== Plasma lipids in rheumatoid arthritis patients not responding to treatment compared with healthy adults (positive-ion lipidomics) ==

Fasting plasma was compared between two groups. One was rheumatoid arthritis patients who still had moderate to high disease activity, scored by DAS28, despite at least one disease-modifying antirheumatic drug. The other was healthy adults. Lipids were profiled by untargeted liquid chromatography–mass spectrometry in positive ion mode.

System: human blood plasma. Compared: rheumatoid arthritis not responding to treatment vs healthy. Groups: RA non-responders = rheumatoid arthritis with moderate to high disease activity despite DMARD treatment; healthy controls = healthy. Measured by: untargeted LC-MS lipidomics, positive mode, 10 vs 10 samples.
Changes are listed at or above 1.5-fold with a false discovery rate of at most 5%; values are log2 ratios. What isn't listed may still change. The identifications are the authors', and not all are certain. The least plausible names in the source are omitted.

Of 123 compounds tested, none was higher and 3 lower in “RA non-responders” than in “healthy controls”.

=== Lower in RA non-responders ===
name	log2 ratio	replicates agreeing
PC P-16:0/20:5	-1.4	10/10
PE P-18:0/20:3	-1.3	10/10
PC P-16:0/22:6	-0.7	10/10

All three lower species are plasmalogens, ether-linked phospholipids, two of them carrying eicosapentaenoic or docosahexaenoic acid. Plasmalogens act as membrane antioxidants and can be depleted during inflammation. Dietary omega-3 intake and unmatched co-medications may also contribute.